# Polar metabolites of human Ect1/E6E7 ectocervical cells (negative-ion HILIC)

Ect1/E6E7 cells are human ectocervical epithelial cells immortalized with the HPV16 E6 and E7 oncogenes and are used as a non-cancerous cervical model. Here they were grown for 48 h in a transwell system without bacteria, then harvested, washed and extracted with methanol-water for untargeted LC-MS in negative-ion mode.

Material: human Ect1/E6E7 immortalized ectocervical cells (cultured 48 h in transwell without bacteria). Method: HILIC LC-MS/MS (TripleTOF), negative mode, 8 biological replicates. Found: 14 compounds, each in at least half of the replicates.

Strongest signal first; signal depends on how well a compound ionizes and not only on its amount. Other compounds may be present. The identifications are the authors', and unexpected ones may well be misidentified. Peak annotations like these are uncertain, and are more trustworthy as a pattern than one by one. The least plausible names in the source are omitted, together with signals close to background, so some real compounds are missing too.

Phosphate; Isocitric acid; LPE 18:1; Phosphoethanolamine; Cysteine-glutathione disulfide; Glucose 6-phosphate; PS 18:0_18:2; Glucose 1-phosphate; Stearic acid; Pyrophosphate; Palmitic acid; Xanthine.
CMP; Inosine.

Phosphorylated small molecules, including inorganic phosphate, phosphoethanolamine and hexose phosphates, lead the list, together with isocitrate and the mixed disulfide of cysteine and glutathione. Only a small set of annotated compounds passed identification, so the list is far from a complete inventory.